# PG 14:0_16:0

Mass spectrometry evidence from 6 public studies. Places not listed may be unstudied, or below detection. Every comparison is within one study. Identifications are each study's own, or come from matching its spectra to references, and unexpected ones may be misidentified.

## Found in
• cultured cells (Escherichia coli)	1 study
• HEK293T cells (Homo sapiens)	1 study
• saliva (Homo sapiens)	1 study
• alveolar macrophages (Mus musculus)	1 study
• blubber (Tursiops truncatus)	1 study

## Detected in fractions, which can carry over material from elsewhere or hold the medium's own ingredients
• cultured cells, membranes (Akkermansia muciniphila)	1 study
• cultured cells, membranes (Escherichia coli)	1 study
• cultured cells, membranes (Fusobacterium nucleatum)	1 study
• cultured cells, membranes (Fusobacterium varium)	1 study